== Goat ovary small molecules at four months compared with two months of age (positive-ion LC-MS) ==

Whole ovaries from female Jining Gray goats aged four months were compared with ovaries from goats aged two months. Extracts were profiled by reverse-phase LC-MS in positive ion mode. This breed is considered sexually mature at about three to four months. The comparison therefore spans the transition from puberty to early sexual maturity.

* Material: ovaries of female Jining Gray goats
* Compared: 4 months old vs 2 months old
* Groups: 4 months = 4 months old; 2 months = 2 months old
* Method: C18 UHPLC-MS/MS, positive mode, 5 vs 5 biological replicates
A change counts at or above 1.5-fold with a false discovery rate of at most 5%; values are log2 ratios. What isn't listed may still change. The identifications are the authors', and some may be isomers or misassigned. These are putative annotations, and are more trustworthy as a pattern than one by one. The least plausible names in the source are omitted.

Of 149 compounds compared, 5 were higher and 9 lower in “4 months” than in “2 months”.

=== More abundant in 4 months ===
Compound,Log2 ratio,Consistent replicates
GMP,+1.3,5/5
AMP,+1.1,5/5
N-Acetylneuraminic acid,+0.9,5/5
Succinyladenosine,+0.7,5/5
N-Acetylornithine,+0.7,5/5

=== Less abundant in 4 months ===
Compound,Log2 ratio,Consistent replicates
gamma-Glu-Cys,-1.3,5/5
PC O-18:1/2:0,-1.2,5/5
CAR 16:0,-1.1,5/5
CAR 10:0,-1.1,5/5
CAR 18:1,-1.0,5/5
CAR 18:2,-0.9,5/5
CAR 14:1,-0.8,5/5
Cystathionine,-0.8,5/5
CAR 16:1,-0.8,5/5

Acylcarnitines of several chain lengths, including C10:0, C14:1, C16:0, C16:1, C18:1 and C18:2, are lower at four months. Acylcarnitines carry fatty acids into mitochondria. GMP, AMP and N-acetylneuraminic acid are higher. The cellular make-up of the whole ovary changes as follicles develop, which may account for part of these shifts.